## Negative-mode metabolites in intestinal contents of female C57BL/6 mice infected with enterotoxigenic E. coli K88

Female C57BL/6 mice were infected with enterotoxigenic Escherichia coli K88, a strain carrying F4 fimbriae that causes secretory diarrhoea. They then received saline by mouth in place of the antimicrobial peptide RPWP5. Intestinal contents were extracted with methanol, acetonitrile and water and analysed by hydrophilic-interaction chromatography with negative-mode mass spectrometry.

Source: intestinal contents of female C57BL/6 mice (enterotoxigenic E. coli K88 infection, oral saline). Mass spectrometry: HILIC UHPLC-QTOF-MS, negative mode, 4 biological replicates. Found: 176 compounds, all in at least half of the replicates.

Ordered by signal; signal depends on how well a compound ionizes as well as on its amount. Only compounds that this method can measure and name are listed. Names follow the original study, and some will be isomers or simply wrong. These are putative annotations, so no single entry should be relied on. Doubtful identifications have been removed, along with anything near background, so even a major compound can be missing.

Rank	Compound
1	Taurocholic acid
2	Linoleic acid
3	Taurochenodeoxycholic acid
4	Arachidonic acid
5	Phenylalanine
6	Leucine
7	Docosahexaenoic acid
8	Palmitic acid
9	Cholesterol sulfate
10	Daidzein 4'-sulfate
11	Cholic acid
12	Taurine
13	Glutamic acid
14	Tryptophan
15	Tyrosine
16	Valine
17	Methionine
18	PG 16:0_18:1
19	Lysine
20	Glutamine
21	LPE 18:0
22	Pantothenic acid
23	Proline
24	Glucose
25	Uracil
26	Malic acid
27	Aspartic acid
28	Sorbitol
29	Arginine
30	Palmitoleic acid
31	Pyroglutamic acid
32	Threonine
33	myo-Inositol
34	Uric acid
35	Myristic acid
36	Lactic acid
37	Citric acid
38	PG 16:0_18:2
39	3-Methyl-2-oxobutanoic acid
40	Xylose
41	Alanine
42	Xanthine
43	Ribose
44	FA 20:1
45	Asparagine
46	LPE 16:0
47	Genistein
48	Mannose
49	Glycine
50	LPE 18:1
51	N-Acetylserine
52	Pentadecanoic acid
53	LPG 16:0
54	Serine
55	PI 38:4
56	Phenyllactic acid
57	Uridine
58	Ketoleucine
59	Hydroxyisocaproic acid
60	LPI 18:0
61	Glu-Leu
62	LPE 18:2
63	PS 18:0_22:6
64	PI 36:4
65	Indoxyl sulfate
66	PG 32:1
67	Pseudouridine
68	LPG 18:1
69	PI 34:2
70	Glu-Val
71	Cer 18:1;O2/16:0
72	Gly-Leu
73	N6-Acetyllysine
74	N-Acetylleucine
75	Pyruvic acid
76	N-Acetylglutamic acid
77	Allantoin
78	FA 24:1
79	Threonic acid
80	Chenodeoxycholic acid
81	PC 34:3
82	Galacturonic acid
83	N-Acetylneuraminic acid
84	Xanthosine
85	PI 38:6
86	Glycerophosphoethanolamine
87	PE 16:0_20:4
88	dTMP
89	Asp-Glu
90	Glu-Lys
91	Ile-Leu
92	PE P-18:0/22:6
93	Gly-His
94	Gly-Phe
95	Ile-Phe
96	Gly-Glu
97	Phe-Pro
98	Glu-His
99	Tyr-Glu
100	2-Hydroxyglutaric acid
101	Leu-Lys
102	Deoxycytidine
103	Methionine sulfoxide
104	Thr-Asp
105	N-Acetylaspartic acid
106	Glu-Gln
107	Lys-Glu
108	LPA 18:0
109	Orotic acid
110	LPA 16:0
111	CMP
112	Ser-Glu
113	7-Ketodeoxycholic acid
114	Asp-Asp
115	SM 34:1;O2
116	Val-Asp
117	Ile-Arg
118	Mannose 6-phosphate
119	His-Ala
120	UMP
121	Asn-His
122	dAMP
123	Thr-Glu
124	Deoxyinosine
125	Phe-Thr
126	Ser-Lys
127	Ser-Gly
128	Asn-Thr
129	Leu-Val
130	Gly-Arg
131	Val-Gly
132	Asn-Asp
133	Deoxycholic acid
134	PC 16:0_16:0
135	Glyceric acid
136	Lys-Ala
137	Thr-Thr
138	Asn-Gln
139	PS 38:6
140	Gln-Lys
141	Tyr-Ser
142	PA 18:1_18:1
143	Deoxyguanosine
144	Asn-Ser
145	Gly-Thr
146	Gly-Asp
147	Thr-Lys
148	Urocanic acid
149	Hydroxyphenyllactic acid
150	1-Methyluric acid
151	Pro-Gly
152	3-Hydroxybutyric acid
153	Ser-Asp
154	Ser-Thr
155	N-Acetylmethionine
156	Asn-Arg
157	Leu-Arg
158	Thr-Ala
159	Ala-Arg
160	N-Acetyltyrosine
161	Asn-Ala
162	Kynurenine
163	Isobutyrylglycine
164	Glu-Pro
165	Riboflavin
166	ADP
167	Lys-Lys
168	Ser-Ser
169	GMP
170	Ala-Gln
171	N-Acetylglucosamine 6-phosphate
172	NAD+
173	IMP
174	Phosphoethanolamine
175	UDP-glucose
176	UDP-N-acetylglucosamine

Taurocholic acid is the most intense annotated compound, followed by linoleic and taurochenodeoxycholic acid. Free amino acids, polyunsaturated fatty acids and cholesterol sulfate make up much of the remaining top. The soy isoflavones daidzein 4'-sulfate and genistein are dietary in origin.